Thalassiosira pseudonana cell metabolites 24 h after salinity increase to 60 PSU

Late-log cultures of the centric marine diatom Thalassiosira pseudonana were shifted from 35 to 60 PSU by adding NaCl-enriched artificial seawater. Control cultures received the same volume of unamended seawater. Cells were collected on filters 24 h later, extracted in proportion to cell number, and analysed by HILIC LC-MS. Algae facing hyperosmotic stress typically build up small organic compatible solutes, such as amino acids and betaines, to balance the external salt without disturbing enzymes.

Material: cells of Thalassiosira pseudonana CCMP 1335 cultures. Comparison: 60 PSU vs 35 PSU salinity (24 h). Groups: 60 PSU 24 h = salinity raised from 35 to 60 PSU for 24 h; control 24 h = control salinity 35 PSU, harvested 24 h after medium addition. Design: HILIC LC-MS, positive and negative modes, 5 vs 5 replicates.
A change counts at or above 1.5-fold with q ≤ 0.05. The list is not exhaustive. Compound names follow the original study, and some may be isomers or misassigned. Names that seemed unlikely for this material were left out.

Of 13 compounds compared, 11 were higher and none lower in “60 PSU 24 h” than in “control 24 h”.

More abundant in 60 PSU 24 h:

| Compound | Fold change | Replicates agreeing |
| --- | --- | --- |
| Arginine | 6.8x | 5/5 |
| N-gamma-Acetyldiaminobutyric acid | 6.3x | 5/5 |
| Ectoine | 5.6x | 5/5 |
| Proline | 4.9x | 5/5 |
| Tyrosine | 4.3x | 5/5 |
| Phenylalanine | 4.3x | 5/5 |
| Pipecolic acid | 4.2x | 5/5 |
| Tryptophan | 3.8x | 5/5 |
| Asparagine | 3.3x | 5/5 |
| Isoleucine | 2.4x | 5/5 |
| Stachydrine | 1.9x | 5/5 |

Ectoine and its biosynthetic intermediate N-gamma-acetyldiaminobutyric acid both rise, alongside the nitrogen-containing compatible solutes proline and pipecolic acid, and arginine. The aromatic amino acids also increase.